## Negative-mode LC-MS metabolite profile of Vitex negundo second-year stems

Short segments were cut from the middle of second-year stems of field-grown Vitex negundo, just below the current season's shoots. Fresh tissue was extracted in cold methanol/acetonitrile/water and analysed by reversed-phase LC-MS/MS in negative ion mode. Names are putative spectral-library annotations.

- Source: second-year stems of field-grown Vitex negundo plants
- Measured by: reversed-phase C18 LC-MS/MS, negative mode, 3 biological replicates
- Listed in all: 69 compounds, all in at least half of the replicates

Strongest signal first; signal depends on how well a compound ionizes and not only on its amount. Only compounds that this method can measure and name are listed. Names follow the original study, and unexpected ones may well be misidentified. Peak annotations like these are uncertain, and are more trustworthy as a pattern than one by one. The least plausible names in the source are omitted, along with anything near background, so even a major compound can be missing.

- Quinic acid
- 4,5-Dicaffeoylquinic acid
- Linoleic acid
- Isoorientin
- Ursolic acid
- Isochlorogenic acid B
- 3,5-Dicaffeoylquinic acid
- Oleic acid
- Isovitexin
- PI 34:2
- FA 18:1;O3
- 9-HOTrE
- 9-HODE
- Caffeoylquinic acid
- Malic acid
- LPC 16:0
- PG 34:3
- Neochlorogenic acid
- PG 34:2
- Glutamine
- Chlorogenic acid
- Kaempferol
- Rutin
- 4-Hydroxybenzoic acid glucoside
- Raffinose
- PE 36:4
- Asparagine
- Palmitoleic acid
- PG 34:1
- Aucubin
- Salicylic acid
- Agnuside
- Uridine
- Palmitic acid
- PE 36:3
- Cirsimaritin
- Gluconic acid
- Mussaenosidic acid
- Vanillic acid
- PI 34:1
- 3-O-Feruloylquinic acid
- Glutamic acid
- 5-O-Feruloylquinic acid
- 4-Hydroxybenzoic acid
- Chrysosplenetin
- Azelaic acid
- Coumaroylquinic acid
- DGMG 18:3
- Glucose 1-phosphate
- Tryptophan
- Adenine
- Pantothenic acid
- PE 36:2
- Phenylalanine
- Leucine
- Aspartic acid
- 5,7,3',4'-Tetrahydroxy-6,8-dimethoxyflavone
- LPC 18:2
- Succinic acid
- Hispidulin
- 4-Hydroxybenzaldehyde
- LPE 16:0
- LPE 18:2
- PG 32:1
- LPC 18:3
- PG 36:3
- LPE 18:1
- Nicotinic acid
- Protocatechuic acid

Quinic acid and several dicaffeoylquinic acids (hydroxycinnamic acid esters) rank among the most intense signals, alongside linoleic acid, the flavone C-glycoside isoorientin and ursolic acid. The iridoid glycosides aucubin and agnuside are also detected. The dicaffeoylquinic acid isomers are hard to distinguish by library matching, so individual isomer names should be read with caution.